TG 18:3_36:1

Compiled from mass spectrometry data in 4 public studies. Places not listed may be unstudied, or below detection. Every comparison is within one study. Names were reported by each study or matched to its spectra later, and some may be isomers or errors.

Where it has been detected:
  blood serum (Homo sapiens) | 1 study
  blood plasma (Homo sapiens) | 1 study
  breast cancer cell lines (Homo sapiens) | 1 study
  EO771 cells (Mus musculus) | 1 study

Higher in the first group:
  EDTA blood plasma of adults | 6 months after COVID-19 hospitalization vs healthy controls | 1.6× (n=28)